## Small molecules in the left ventricle of sham-operated Sprague-Dawley rats (HILIC LC-MS, negative mode)

Male Sprague-Dawley rats had their chest opened and a suture passed around the left anterior descending coronary artery without tying it. This sham surgery is the control for the coronary-ligation model of heart failure. Left ventricular tissue was taken 12 weeks after surgery, extracted with cold methanol and analysed by hydrophilic-interaction LC-MS in negative ion mode.

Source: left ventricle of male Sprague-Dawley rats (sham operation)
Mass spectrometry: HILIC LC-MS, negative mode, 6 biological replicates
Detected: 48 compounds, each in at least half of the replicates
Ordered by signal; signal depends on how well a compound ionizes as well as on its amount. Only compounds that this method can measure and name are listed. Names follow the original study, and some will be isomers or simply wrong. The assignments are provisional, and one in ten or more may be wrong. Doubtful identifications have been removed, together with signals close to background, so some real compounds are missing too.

1. Palmitic acid
2. Inosine
3. PG 16:0_18:1
4. Hypoxanthine
5. Glutamic acid
6. 2-Phosphoglyceric acid
7. Glutathione disulfide
8. Uridine
9. Glycerol 3-phosphate
10. Pantothenic acid
11. Lactic acid
12. Carnosine
13. Xanthosine
14. myo-Inositol
15. LPE 16:0
16. Heptadecanoic acid
17. Cytidine
18. Citric acid
19. Glutathione
20. Myristic acid
21. N-Acetylaspartic acid
22. Phenylalanine
23. Nicotinamide
24. Anserine
25. Glycerophosphoethanolamine
26. alpha-Tocopherol
27. N-Acetylneuraminic acid
28. Taurine
29. Indoxyl sulfate
30. Arachidic acid
31. Glutamine
32. Asparagine
33. Malic acid
34. Histidine
35. Fructose 1,6-bisphosphate
36. Fructose
37. Adenosine
38. ADP
39. Uric acid
40. AMP
41. Methionine
42. Mannose
43. Guanosine
44. CDP-ethanolamine
45. CMP
46. NADP+
47. FMN
48. PA 16:0_18:2

The list mixes purine breakdown products (inosine, hypoxanthine, xanthosine), glycolytic intermediates, glutathione in oxidized and reduced forms, and the histidine dipeptides carnosine and anserine. Inosine and hypoxanthine come from ATP breakdown and can build up during tissue handling, so their high ranks partly reflect sampling. Free fatty acids such as palmitic acid ionize well in this mode, which inflates their apparent share.